**Staphylococcus aureus BPH2819 metabolites: human serum versus RPMI 1640**

Cells of a clinical Staphylococcus aureus isolate from blood were grown overnight in brain heart infusion broth, then exposed to pooled human serum for 2 h or incubated in RPMI 1640 medium. Cells were washed in cold PBS and their metabolites measured by targeted GC–MS/MS. Human serum provides host fatty acids, lipids and small molecules absent from RPMI, modelling the environment of bloodstream infection.

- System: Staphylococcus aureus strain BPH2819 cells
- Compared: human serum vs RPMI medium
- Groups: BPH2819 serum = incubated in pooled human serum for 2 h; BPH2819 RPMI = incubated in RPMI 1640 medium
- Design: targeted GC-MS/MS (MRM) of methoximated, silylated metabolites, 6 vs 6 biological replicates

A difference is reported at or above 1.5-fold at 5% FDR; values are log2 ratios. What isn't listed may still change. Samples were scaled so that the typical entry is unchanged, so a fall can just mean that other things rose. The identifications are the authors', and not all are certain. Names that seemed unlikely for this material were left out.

Of 128 compounds tested, 25 were higher and 9 lower in “BPH2819 serum” than in “BPH2819 RPMI”.

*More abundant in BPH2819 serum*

| molecule | log2 ratio |
| --- | --- |
| Linoleic acid | +4.9 |
| Palmitoleic acid | +4.2 |
| 2-Oxoglutaric acid | +4.2 |
| Oleic acid | +3.7 |
| Taurine | +3.1 |
| 3-Hydroxy-3-methylglutaric acid | +2.7 |
| Lysine | +2.4 |
| 2-Hydroxyglutaric acid | +2.2 |
| 2-Hydroxy-3-methylbutyric acid | +2.2 |
| Phosphoenolpyruvic acid | +2.0 |
| Thymine | +2.0 |
| myo-Inositol | +1.7 |
| 3-Phosphoglyceric acid | +1.7 |
| Nicotinic acid | +1.7 |
| Alanine | +1.5 |
| 2-Phosphoglyceric acid | +1.5 |
| Histidine | +1.4 |
| Hypotaurine | +1.3 |
| Methionine | +1.2 |
| Dimethylglycine | +1.2 |
| Adenosine | +1.1 |
| Palmitic acid | +1.0 |
| Phenyllactic acid | +1.0 |
| Glycolic acid | +0.9 |
| Nicotinamide | +0.7 |

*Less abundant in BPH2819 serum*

| metabolite | log2 ratio |
| --- | --- |
| Ribose | -2.0 |
| Cystine | -1.8 |
| 3-Hydroxyisovaleric acid | -1.7 |
| Asparagine | -1.6 |
| Phenylpyruvic acid | -1.4 |
| Cysteine | -1.3 |
| Arabinose | -1.2 |
| Homocysteine | -0.8 |
| Proline | -0.6 |

Linoleic, palmitoleic and oleic acid rise 13- to 30-fold, consistent with uptake of host unsaturated fatty acids, which staphylococci cannot synthesise, though surface-bound serum lipid cannot be excluded. 2-Oxoglutarate and the lower glycolytic intermediates phosphoenolpyruvate, 2- and 3-phosphoglycerate also increase. Cystine, which RPMI supplies, and cysteine fall.